## Small molecules in chronic venous leg ulcer edge versus intact leg skin of older adults

Wound-edge biopsies were taken from older patients whose venous leg ulcers had not healed for over three months. They were compared with intact lower-leg skin from healthy volunteers of similar age. The two groups are different people, and the ulcer patients were receiving various wound treatments.

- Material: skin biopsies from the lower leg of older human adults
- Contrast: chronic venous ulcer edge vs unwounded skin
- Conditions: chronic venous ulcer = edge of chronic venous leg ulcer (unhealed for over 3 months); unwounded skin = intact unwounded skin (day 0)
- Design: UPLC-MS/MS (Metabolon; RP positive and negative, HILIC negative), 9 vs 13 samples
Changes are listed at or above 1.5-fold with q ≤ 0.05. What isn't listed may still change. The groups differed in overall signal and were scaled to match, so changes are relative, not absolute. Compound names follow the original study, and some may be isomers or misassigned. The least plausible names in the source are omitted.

Of 612 compounds tested, 162 were higher and 83 lower in “chronic venous ulcer” than in “unwounded skin”.

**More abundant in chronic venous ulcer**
Metabolite,Fold change,Same direction in,q
Quinolinic acid,82-fold,9/9,9e-09
"N1,N12-Diacetylspermine",24-fold,9/9,0.004
beta-Citrylglutamic acid,21-fold,9/9,2e-09
LacCer 18:1;O2/16:0,13-fold,9/9,1e-07
Uracil,12-fold,9/9,2e-12
Cer 18:0;O2/16:0,9.8-fold,9/9,1e-09
GMP,9.2-fold,9/9,2e-06
5-Aminopentanoic acid,7.6-fold,7/7,0.02
CAR 20:1 (tentative),7.5-fold,9/9,0.0004
Kynurenine,7.5-fold,9/9,2e-12
AMP,7.2-fold,9/9,3e-07
Orotic acid,6.3-fold,9/9,4e-09
3'-AMP,5.9-fold,9/9,0.0002
Ascorbic acid,5.9-fold,7/9,0.03
FA 22:2,5.7-fold,9/9,2e-10
CAR 20:2 (tentative),5.4-fold,9/9,0.0009
N1-Acetylspermidine,5.3-fold,9/9,2e-07
CAR 16:1 (tentative),5.2-fold,9/9,3e-07
CAR 16:0,5.2-fold,9/9,9e-09
Acetylcholine,5.2-fold,5/7,0.005
CAR 14:1 (tentative),5.1-fold,8/9,1e-05
CDP-choline,5-fold,8/8,4e-06
CAR 18:1,4.8-fold,9/9,3e-08
N-Acetylmethionine sulfoxide,4.8-fold,9/9,9e-09
CAR 14:0,4.7-fold,9/9,5e-07
MG 20:4,4.6-fold,9/9,0.01
Galactonic acid,4.6-fold,8/8,2e-07
CAR 18:0,4.5-fold,9/9,5e-07
CAR 20:0 (tentative),4.4-fold,9/9,0.009
CMP,4.3-fold,9/9,1e-08
FA 22:5,4.3-fold,9/9,5e-07
MG 16:1 (tentative),4.2-fold,9/9,0.0003
MG 20:3,4.1-fold,8/8,6e-06
5-Hydroxylysine,4-fold,9/9,5e-08
N-Acetylglutamic acid,4-fold,9/9,4e-07
gamma-Glu-Glu,3.9-fold,9/9,9e-08
Stearoyl ethanolamide,3.9-fold,8/9,0.0008
C-Glycosyltryptophan,3.8-fold,9/9,1e-10
Spermidine,3.8-fold,9/9,2e-06
Putrescine,3.8-fold,9/9,2e-07
EPA,3.6-fold,9/9,3e-08
CAR 3:0,3.6-fold,9/9,1e-08
Val-Gln,3.6-fold,8/8,2e-07
N-Acetylglucosaminylasparagine,3.6-fold,9/9,5e-09
CAR 4:0;OH,3.6-fold,9/9,4e-06
4-Hydroxyphenylpyruvic acid,3.5-fold,9/9,0.0002
MG 18:1,3.5-fold,9/9,1e-06
CAR 12:0,3.4-fold,9/9,1e-05
MG 18:2,3.4-fold,8/9,0.002
Methyl phosphate,3.4-fold,9/9,1e-09
UMP,3.3-fold,8/9,0.0001
CAR 20:4,3.3-fold,8/9,0.0002
Glutamic acid 5-methyl ester,3.3-fold,9/9,1e-05
Pro-Hyp,3.2-fold,9/9,4e-06
Lyxonic acid,3.2-fold,9/9,4e-06
Orotidine,3.2-fold,9/9,8e-06
HexCer 18:1;O2/16:0,3.1-fold,9/9,1e-06
N6-Acetyllysine,3.1-fold,9/9,1e-06
N-Acetylmethionine,3.1-fold,9/9,2e-09
FA 22:1,3.1-fold,9/9,5e-08
FA 20:1,3-fold,9/9,2e-10
N-Acetyltaurine,3-fold,8/9,0.0007
3-Hydroxy-3-methylglutaric acid,3-fold,9/9,5e-07
LPI 20:4 (tentative),3-fold,9/9,6e-07
1-Methylnicotinamide,2.9-fold,9/9,3e-08
N-Oleoyl taurine,2.9-fold,9/9,0.0002
Cys-Gly,2.9-fold,8/9,0.005
FAD,2.9-fold,9/9,2e-05
DG 18:0_20:4 (tentative),2.8-fold,9/9,2e-05
Docosahexaenoic acid,2.8-fold,9/9,2e-07
N-Acetylputrescine,2.8-fold,9/9,2e-05
Galactosylhydroxylysine,2.8-fold,9/9,3e-08
DG 18:1_18:2,2.8-fold,9/9,0.0003
Gluconic acid,2.8-fold,8/9,0.0004
CAR 12:1,2.7-fold,8/9,0.009
Mead acid,2.7-fold,9/9,5e-06
Argininosuccinic acid,2.7-fold,9/9,3e-06
Deoxyinosine,2.7-fold,9/9,4e-05
Cystathionine,2.7-fold,9/9,7e-05
Kynurenic acid,2.6-fold,9/9,0.0002
CAR 17:0 (tentative),2.6-fold,8/9,0.0004
Cer 18:1;O2/16:0,2.6-fold,9/9,3e-06
Palmitoylethanolamide,2.6-fold,7/9,0.007
FA 20:3,2.6-fold,9/9,1e-07
PC 14:0_20:4 (tentative),2.5-fold,9/9,1e-06
2-Hydroxyglutaric acid,2.5-fold,9/9,4e-07
Dihydroxyacetone phosphate,2.5-fold,9/9,0.0001
Methyl glucopyranoside,2.5-fold,9/9,2e-05
Glucuronic acid,2.5-fold,9/9,7e-06
N-Formylanthranilic acid,2.4-fold,7/7,0.004
Deoxycarnitine,2.4-fold,9/9,1e-07
Arachidonic acid,2.4-fold,9/9,2e-06
CAR 10:0,2.3-fold,7/9,0.01
N-Stearoyltaurine,2.3-fold,9/9,4e-05
CDP-ethanolamine,2.3-fold,9/9,0.0008
Cer 32:1;O2 (tentative),2.3-fold,9/9,4e-06
CAR 6:0,2.3-fold,9/9,5e-05
Glycerophosphoinositol (tentative),2.3-fold,9/9,5e-06
CAR 24:0 (tentative),2.3-fold,9/9,0.005
Gulonic acid (tentative),2.3-fold,9/9,8e-06
PC 18:1_22:6 (tentative),2.2-fold,9/9,1e-05
PC 16:0_18:0,2.2-fold,9/9,6e-06
Glutathione,2.2-fold,9/9,0.0008
Fumaric acid,2.1-fold,9/9,7e-06
Formiminoglutamic acid,2.1-fold,7/8,0.01
Cer 18:1;O2/18:0 (tentative),2-fold,9/9,0.002
Phosphocreatine,2-fold,9/9,5e-05
cAMP,2-fold,7/8,0.05
LPI 18:0,2-fold,9/9,4e-06
N-Acetylthreonine,2-fold,9/9,2e-05
LPG 18:2 (tentative),2-fold,8/9,0.001
PC 18:2_20:4 (tentative),2-fold,9/9,4e-06
PC 18:0_22:6,2-fold,8/9,0.0004
gamma-Glu-Met,2-fold,9/9,0.002
Glycerophosphoglycerol,2-fold,9/9,0.0001
PE 16:0_22:6 (tentative),2-fold,9/9,0.0002
Tiglylcarnitine,2-fold,9/9,0.002
4-Guanidinobutanoic acid,1.9-fold,9/9,0.002
Malic acid,1.9-fold,9/9,5e-06
2-Aminoadipic acid,1.9-fold,8/9,0.01
PC 16:0_22:6,1.9-fold,9/9,3e-05
2-Oxoarginine (tentative),1.9-fold,7/9,0.01
LPI 18:1,1.9-fold,9/9,0.0001
Pi-Methylimidazoleacetic acid,1.8-fold,8/9,0.02
CAR 18:2 (tentative),1.8-fold,8/9,0.03
Sedoheptulose,1.8-fold,8/9,0.005
LPG 18:1 (tentative),1.8-fold,9/9,3e-05
FA 18:3,1.8-fold,8/9,0.0007
PE 18:0_22:6 (tentative),1.8-fold,8/9,0.001
12-HETE,1.8-fold,9/9,0.03
PC 14:0_16:0,1.8-fold,9/9,0.0002
gamma-Glu-Gln,1.8-fold,9/9,0.003
Oleic acid or Vaccenic acid,1.8-fold,9/9,2e-05
Guanine,1.8-fold,9/9,0.0008
Glutamic acid,1.8-fold,9/9,1e-06
Hypoxanthine,1.7-fold,9/9,1e-05
Erythronic acid (tentative),1.7-fold,9/9,1e-06
Methionine sulfoxide,1.7-fold,9/9,0.001
2-Methylcitric acid or Homocitric acid,1.7-fold,9/9,0.001
N2-Acetylornithine,1.7-fold,7/8,0.03
5'-Methylthioadenosine,1.7-fold,7/9,0.02
2-Oxoglutaric acid,1.7-fold,9/9,0.0002
Tartronic acid,1.7-fold,8/9,0.001
Lactic acid,1.7-fold,8/9,0.001
Hypotaurine,1.7-fold,9/9,0.03
"N6,N6,N6-Trimethyllysine",1.6-fold,7/9,0.005
N-Acetylaspartic acid,1.6-fold,8/9,0.003
PC 16:0_16:0,1.6-fold,9/9,6e-05
Sphingadienine,1.6-fold,8/9,0.02
PS 18:0_20:4,1.6-fold,9/9,0.0003
Glyceric acid,1.6-fold,7/9,0.002
Phosphate,1.6-fold,9/9,0.0003
SM 18:0;O2/16:0 (tentative),1.6-fold,8/9,0.009
LPI 18:2 (tentative),1.6-fold,9/9,0.006
Maltose,1.6-fold,7/8,0.03
Cysteinesulfinic acid,1.6-fold,7/9,0.02
N-Acetylalanine,1.5-fold,9/9,0.0008
Xanthosine 5'-monophosphate,1.5-fold,7/7,0.02
N-Acetylneuraminic acid,1.5-fold,9/9,0.0007
Sulfate (tentative),1.5-fold,8/9,0.007

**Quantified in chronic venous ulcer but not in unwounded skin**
Molecule,Replicates detected
IMP,8/9
CAR 22:4 (tentative),9/9

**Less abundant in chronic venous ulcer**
Molecule,Fold change,Same direction in,q
3-Amino-2-piperidone,58-fold,9/9,1e-12
cis-Urocanic acid,30-fold,9/9,9e-16
Nicotinamide riboside,23-fold,8/8,9e-09
Urocanic acid,20-fold,9/9,7e-14
NMN,15-fold,7/7,2e-10
gamma-Glu-His,15-fold,9/9,7e-11
Pyroglutamic acid,12-fold,9/9,4e-15
gamma-Glu-Cit (tentative),9.3-fold,6/6,2e-08
3-Hydroxybutyrylglycine,8.8-fold,2/2,1e-08
N-Palmitoylglycine,7.1-fold,9/9,1e-10
gamma-Glu-Thr,5.8-fold,9/9,4e-10
Pro-Gly,5.7-fold,8/8,6e-08
gamma-Glu-Ser,5.5-fold,9/9,4e-12
Citrulline,5.3-fold,9/9,2e-12
gamma-Glu-Gly,5.3-fold,9/9,2e-12
Serine,4.7-fold,9/9,4e-13
N-Stearoylserine (tentative),4.6-fold,5/5,5e-08
N-Oleoyl serine,4.5-fold,6/6,1e-07
gamma-Glu-Ile (tentative),4.5-fold,9/9,1e-09
"2',3'-Cyclic GMP",4.3-fold,6/6,3e-07
gamma-Glu-Val,4-fold,9/9,1e-09
Glycerol 3-phosphate,3.9-fold,9/9,2e-08
Ornithine,3.8-fold,9/9,3e-09
LPC 24:0,3.5-fold,6/6,3e-08
Trp-Gly,3.3-fold,5/5,2e-06
Dehydrophytosphingosine (tentative),3-fold,8/9,0.001
N-Palmitoyl serine,2.9-fold,8/8,1e-06
2-Hydroxybehenic acid,2.8-fold,9/9,2e-07
PE P-16:0/18:2 (tentative),2.8-fold,9/9,6e-09
Histidine,2.8-fold,9/9,1e-10
Cholest-4-en-3-one,2.6-fold,8/8,1e-06
Gly-Ile,2.6-fold,8/8,6e-06
SPB 16:0;O2 (tentative),2.5-fold,6/6,2e-05
"Cytidine 2',3'-cyclic phosphate",2.5-fold,9/9,2e-06
Deoxycytidine,2.5-fold,5/5,2e-06
Leu-Gly,2.4-fold,8/8,2e-06
N-Acetylserine,2.4-fold,9/9,2e-10
Ile-Gly,2.4-fold,8/8,1e-07
SM 18:1;O2/16:0;O,2.4-fold,9/9,7e-11
Glycine,2.3-fold,9/9,7e-10
2-Hydroxyeicosanoic acid (tentative),2.3-fold,8/9,4e-06
Suberic acid,2.3-fold,6/6,0.009
"Adenosine 2',3'-cyclic phosphate",2.3-fold,6/6,4e-05
PE 18:2_18:2 (tentative),2.2-fold,9/9,3e-08
LPE 18:2 (tentative),2.2-fold,8/9,8e-06
Tryptophan,2.2-fold,9/9,5e-09
Gly-Val,2.1-fold,8/8,5e-06
gamma-Glu-Tyr,2.1-fold,9/9,2e-07
S-Sulfocysteine,2.1-fold,8/9,0.02
3-Methyl-2-oxobutanoic acid,2.1-fold,7/8,6e-05
Threonine,2.1-fold,9/9,4e-10
SM 38:2;O2 (tentative),2-fold,9/9,2e-07
SPH 17:1;O2,2-fold,8/9,4e-05
1-Carboxyethylisoleucine,2-fold,9/9,8e-05
PC P-16:0/18:2 (tentative),2-fold,9/9,3e-07
His-Ala,2-fold,5/5,0.0006
Acetylglycine,2-fold,9/9,6e-07
Glycerol,2-fold,7/9,0.02
Piperine,2-fold,6/8,0.02
2-Furoylglycine,1.9-fold,7/8,0.003
Retinol,1.9-fold,9/9,0.0001
Cytidine,1.9-fold,9/9,1e-05
Phenol sulfate,1.9-fold,8/9,0.003
SM 18:1;O2/18:0,1.9-fold,9/9,1e-08
2-Hydroxystearic acid,1.8-fold,9/9,2e-07
SM 39:1;O2 (tentative),1.8-fold,9/9,8e-08
SM 37:1;O2 (tentative),1.8-fold,9/9,6e-06
LPE P-18:1 (tentative),1.8-fold,9/9,2e-08
Indole-3-propionic acid,1.8-fold,6/7,0.006
Alanine,1.8-fold,9/9,2e-07
Cystine,1.8-fold,7/7,0.005
Glucose,1.7-fold,9/9,3e-05
1-Carboxyethylvaline,1.7-fold,9/9,0.0003
Dopamine 3-O-sulfate,1.6-fold,6/7,0.006
Cysteine-glutathione disulfide,1.6-fold,9/9,1e-07
Val-Gly,1.6-fold,8/8,9e-05
Imidazoleacetic acid,1.6-fold,9/9,3e-05
Phe-Gly,1.6-fold,8/8,4e-05
3-Hydroxyadipic acid,1.6-fold,8/8,0.03
4-Methylcatechol sulfate,1.5-fold,8/9,0.004
gamma-Tocopherol or beta-Tocopherol,1.5-fold,9/9,0.002
Adenosine 2'-phosphate,1.5-fold,7/9,0.01
Guanylyl-(3'-5')-uridine,1.5-fold,8/9,0.002

Quinolinic acid rises about 80-fold, with kynurenine and kynurenic acid also higher, pointing to activation of the inflammatory kynurenine pathway of tryptophan breakdown. Components of epidermal natural moisturizing factor (urocanic acid, cis-urocanic acid, pyroglutamic acid, citrulline, serine) fall steeply, and long-chain acylcarnitines rise. Because patients and controls are different people, some differences may reflect the individuals or their treatments, not the ulcer itself.